== Gln-Tyr ==

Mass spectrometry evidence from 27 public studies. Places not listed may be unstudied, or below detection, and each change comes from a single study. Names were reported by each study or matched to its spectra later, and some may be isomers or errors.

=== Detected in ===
* feces (Mus musculus) | 6 studies
* cecal contents (Mus musculus) | 4 studies
* saliva (Homo sapiens) | 2 studies
* feces (Homo sapiens) | 2 studies
* intestinal contents (Acrossocheilus fasciatus) | 1 study
* MDBK cells (Bos taurus) | 1 study
* rumen fluid (Capra hircus) | 1 study
* cultured cells (Chlorella) | 1 study
* larva (Danio rerio) | 1 study
* liver (Eleutheronema tetradactylum) | 1 study
* cecal contents (Gallus gallus) | 1 study
* seed (Glycine max) | 1 study
* root (Glycine max) | 1 study
* stem (Glycine max) | 1 study
* feces (Mus musculus with Saccharomyces boulardii) | 1 study
* colon (Mus musculus) | 1 study
* intestine (Mus musculus) | 1 study
* gut contents (Mus musculus) | 1 study
* intestinal contents (Siniperca chuatsi) | 1 study

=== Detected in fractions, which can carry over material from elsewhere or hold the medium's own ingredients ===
* cultured cells, culture medium (Gordonia sp. HAEJ-1) | 1 study
* cultured cells, culture medium (Leucobacter sp. HA-1 with Gordonia sp. HAEJ-1) | 1 study

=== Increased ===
* LPS+OVA airway inflammation vs PBS control, females [caecal contents of juvenile BALB/c mice]: 2.3-fold (n=5)
* Sphingomonas paucimobilis-conditioned vs uninoculated LB medium [LB broth culture supernatant for Sphingomonas paucimobilis]: 2-fold (n=3)
* LPS-induced sepsis vs untreated [intestine of C57BL/6 mice]: 2.1-fold (n=7)
* high-protein low-oil substitution line vs Suinong14 [roots of Glycine max plants at 85 days]: 26-fold (n=6)